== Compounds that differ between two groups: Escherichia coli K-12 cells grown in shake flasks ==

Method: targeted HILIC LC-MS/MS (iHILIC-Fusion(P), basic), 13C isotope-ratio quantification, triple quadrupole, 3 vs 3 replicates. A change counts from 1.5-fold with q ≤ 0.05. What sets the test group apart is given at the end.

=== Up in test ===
Glucosamine phosphate: 29x; Pantothenic acid: 3.2x; Ketoleucine: 2x; SAICAR: 1.7x; Riboflavin: 1.7x; N-Succinylglutamic acid: 1.7x; Histidinol: 1.6x; Pyridoxamine: 1.6x; gamma-Glu-Cys: 1.5x.

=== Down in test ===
Pentose phosphate: 2.1x; Tryptophan: 2.1x; Guanine: 1.9x; Isopentenyl pyrophosphate or Dimethylallyl pyrophosphate: 1.9x; N-Acetylputrescine: 1.9x; 5-Aminoimidazole ribonucleotide: 1.7x; FAD: 1.7x; 7,8-Dihydropteroic acid: 1.7x; Dihydroorotic acid: 1.7x; Carbamoylaspartic acid: 1.6x; Glycine: 1.6x; dCMP: 1.6x.

What differed: glucosamine vs glucose as carbon source. Escherichia coli K-12 strain BW25113 was grown in M9 minimal medium with glucosamine or glucose as the sole carbon source and harvested in exponential phase. Glucosamine is imported by the phosphotransferase system as glucosamine 6-phosphate, which is then deaminated to fructose 6-phosphate to enter glycolysis. Metabolites were quantified by targeted LC-MS/MS against a 13C-labelled E. coli extract.

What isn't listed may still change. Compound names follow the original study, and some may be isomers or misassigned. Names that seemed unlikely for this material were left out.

Glucosamine phosphate, the direct product of glucosamine uptake, is far higher. Several nucleotide precursors are lower, including carbamoylaspartate and dihydroorotate of pyrimidine synthesis and 5-aminoimidazole ribonucleotide of purine synthesis.